Title: Metabolites in rhizosphere soil of Ralstonia-inoculated tomato (Solanum lycopersicum) at 25 °C, negative ion mode

Tomato plants grown at 25 °C were inoculated with Ralstonia solanacearum, the soil bacterium that invades roots and xylem to cause bacterial wilt. Soil adhering within about 2 mm of the roots was collected and profiled by untargeted LC-MS in negative ion mode. The material contains root exudates, root debris and microbial metabolites, including any from the pathogen.

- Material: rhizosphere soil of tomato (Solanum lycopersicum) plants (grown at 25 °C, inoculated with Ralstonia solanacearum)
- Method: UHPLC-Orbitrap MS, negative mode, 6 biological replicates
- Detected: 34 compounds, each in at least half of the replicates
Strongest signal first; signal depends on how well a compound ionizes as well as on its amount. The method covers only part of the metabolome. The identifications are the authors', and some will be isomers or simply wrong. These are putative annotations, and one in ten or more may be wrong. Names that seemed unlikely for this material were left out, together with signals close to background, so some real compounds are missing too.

- Palmitoleic acid
- Palmitic acid
- 13-HODE
- Myristic acid
- Caprylic acid
- Stearic acid
- Mannitol
- Sucrose
- Lauric acid
- 9-OxoODE
- Capric acid
- 9,12,13-TriHOME
- Benzoic acid
- Lactic acid
- 16-Hydroxyhexadecanoic acid
- Heptadecanoic acid
- 4-Hydroxybenzaldehyde
- Caproic acid
- Inosine
- Pyroglutamic acid
- Azelaic acid
- 12-OPDA
- 3-Methyl-2-oxobutanoic acid
- 4-Hydroxybenzoic acid
- Chlorogenic acid
- 3-Hydroxymyristic acid
- Uridine
- Allantoin
- Ferulic acid
- Phenylacetic acid
- 12-Hydroxyjasmonic acid
- Adenine
- Hydrocinnamic acid
- 3-Hydroxyoctanoic acid

Palmitoleic and palmitic acids head the list, followed by oxidized linoleic acid derivatives such as 13-HODE and 9-OxoODE and by saturated fatty acids such as myristic and stearic acids. The sugar alcohol mannitol and the sugar sucrose are also prominent, and the jasmonate precursor 12-OPDA is detected. Identities are tentative library matches.